**Root metabolites of two alfalfa (Medicago sativa) cultivars in the field in September: Zhaodong versus Blue Moon**

Roots of two alfalfa cultivars grown side by side on a saline-alkali field were sampled in September, with the soil at 20 °C. Zhaodong is fall-dormant and tolerant of saline-alkali conditions, whereas Blue Moon is non-fall-dormant and sensitive. Metabolites were measured by untargeted HILIC LC-MS in negative ion mode.

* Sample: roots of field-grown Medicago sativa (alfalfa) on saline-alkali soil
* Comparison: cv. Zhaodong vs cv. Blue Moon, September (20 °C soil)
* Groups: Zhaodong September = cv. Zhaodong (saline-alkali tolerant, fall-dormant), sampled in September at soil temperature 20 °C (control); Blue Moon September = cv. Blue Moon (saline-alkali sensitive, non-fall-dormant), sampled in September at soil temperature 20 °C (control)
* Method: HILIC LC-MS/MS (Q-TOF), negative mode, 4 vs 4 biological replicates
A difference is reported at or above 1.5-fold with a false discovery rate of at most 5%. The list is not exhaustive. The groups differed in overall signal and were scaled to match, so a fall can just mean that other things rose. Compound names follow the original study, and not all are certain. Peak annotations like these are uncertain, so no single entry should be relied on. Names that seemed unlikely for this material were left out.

Of 95 compounds compared, 10 were higher and 21 lower in “Zhaodong September” than in “Blue Moon September”.

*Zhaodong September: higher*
{"metabolite": "Pantothenic acid", "fold": "5.4-fold", "replicates agreeing": "4/4"}
{"metabolite": "Medicagenic acid + O-HexA, O-Pen-dHex-Pen", "fold": "3.2-fold", "replicates agreeing": "4/4"}
{"metabolite": "12,13-DiHOME", "fold": "2.2-fold", "replicates agreeing": "4/4"}
{"metabolite": "Malic acid", "fold": "2-fold", "replicates agreeing": "4/4"}
{"metabolite": "Glutamine", "fold": "2-fold", "replicates agreeing": "4/4"}
{"metabolite": "Jasmonic acid", "fold": "1.9-fold", "replicates agreeing": "4/4"}
{"metabolite": "DGMG 18:3", "fold": "1.8-fold", "replicates agreeing": "4/4"}
{"metabolite": "Ala-Phe", "fold": "1.7-fold", "replicates agreeing": "4/4"}
{"metabolite": "5'-Methylthioadenosine", "fold": "1.5-fold", "replicates agreeing": "4/4"}
{"metabolite": "Ile-Ile", "fold": "1.5-fold", "replicates agreeing": "4/4"}

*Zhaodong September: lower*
{"compound": "Isoliquiritigenin", "fold": "54-fold", "replicates agreeing": "4/4"}
{"compound": "7,4'-Dihydroxyflavone", "fold": "29-fold", "replicates agreeing": "4/4"}
{"compound": "Isoliquiritin", "fold": "14-fold", "replicates agreeing": "4/4"}
{"compound": "Liquiritigenin", "fold": "9.5-fold", "replicates agreeing": "4/4"}
{"compound": "Bayogenin", "fold": "5.8-fold", "replicates agreeing": "4/4"}
{"compound": "Cinnamic acid", "fold": "5.2-fold", "replicates agreeing": "4/4"}
{"compound": "Nicotinic acid", "fold": "5.1-fold", "replicates agreeing": "4/4"}
{"compound": "Apigenin", "fold": "3.6-fold", "replicates agreeing": "4/4"}
{"compound": "Medicagenic acid hexoside", "fold": "3.2-fold", "replicates agreeing": "4/4"}
{"compound": "PI 36:5", "fold": "3.2-fold", "replicates agreeing": "4/4"}
{"compound": "Protocatechuic acid", "fold": "3-fold", "replicates agreeing": "4/4"}
{"compound": "MGMG 18:2", "fold": "2.3-fold", "replicates agreeing": "4/4"}
{"compound": "LPE 18:1", "fold": "2.1-fold", "replicates agreeing": "4/4"}
{"compound": "FA 18:2;O", "fold": "2-fold", "replicates agreeing": "4/4"}
{"compound": "Formononetin", "fold": "1.9-fold", "replicates agreeing": "4/4"}
{"compound": "MGMG 18:3", "fold": "1.8-fold", "replicates agreeing": "4/4"}
{"compound": "Medicagenic acid malonylhexoside", "fold": "1.8-fold", "replicates agreeing": "4/4"}
{"compound": "LPE 16:0", "fold": "1.8-fold", "replicates agreeing": "4/4"}
{"compound": "LPC 18:1", "fold": "1.7-fold", "replicates agreeing": "4/4"}
{"compound": "Coumestrol", "fold": "1.6-fold", "replicates agreeing": "4/4"}
{"compound": "Xanthine", "fold": "1.5-fold", "replicates agreeing": "4/4"}

Zhaodong roots carry much lower levels of isoflavonoid-pathway intermediates than Blue Moon. The largest differences are in isoliquiritigenin, 7,4'-dihydroxyflavone, isoliquiritin and liquiritigenin. Alfalfa cultivars are outcrossing populations, and these two also differ in autumn growth habit, which may contribute to the differences.